Metabolites detected in positive ion mode in nanovesicles from rocket (Eruca sativa) leaves

Membrane nanovesicles were isolated from rocket (Eruca vesicaria subsp. sativa) leaves and freeze-dried. Their small-molecule content was then extracted with aqueous methanol and profiled by liquid chromatography with widely targeted tandem mass spectrometry in positive ion mode. Rocket is a brassicaceous salad crop whose glucosinolates can break down into isothiocyanates such as sulforaphane.

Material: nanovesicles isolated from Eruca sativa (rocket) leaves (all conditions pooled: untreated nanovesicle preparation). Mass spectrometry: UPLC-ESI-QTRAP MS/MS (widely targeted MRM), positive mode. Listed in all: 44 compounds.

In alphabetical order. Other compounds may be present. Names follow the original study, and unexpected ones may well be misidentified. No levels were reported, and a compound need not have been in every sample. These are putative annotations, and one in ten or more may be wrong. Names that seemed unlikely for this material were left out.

- 5'-Methylthioadenosine
- Adenine
- Adenosine (tentative)
- Arginine
- Asn-Ile
- Asp-Phe
- gamma-Glu-Ile
- Gln-Ile
- Gly-Tyr
- Guanine (tentative)
- Histidine
- Isorhamnetin
- Jasmonic acid
- Leu-Ala
- Leu-Ile
- Leu-Thr (tentative)
- Leucine (tentative)
- LPC 16:0 (tentative)
- LPC 18:2 (tentative)
- LPC 18:3
- LPE 16:0 (tentative)
- LPE 18:2 (tentative)
- Methionine
- MG 16:0 (tentative)
- MG 18:0
- Pantothenic acid
- pGlu-Phe (tentative)
- Phe-Gly
- Phenylalanine
- Pro-Arg
- Pyroglutamylisoleucine (tentative)
- Pyroglutamylleucine (tentative)
- Pyroglutamylvaline
- Quercetin 3-O-sophoroside (tentative)
- Riboflavin
- Sulforaphane
- Thr-Ile (tentative)
- Thr-Val
- Tyr-Ile
- Tyr-Leu
- Tyr-Pro
- Tyrosine (tentative)
- Val-Trp
- Valine

Amino acids and many short dipeptides, including several pyroglutamyl dipeptides, make up much of the list. Lysophospholipids (LPC and LPE species) and monoacylglycerols are consistent with a membrane-bound particle. Sulforaphane, an isothiocyanate typical of the cabbage family, was also detected, though this list gives names only and not amounts.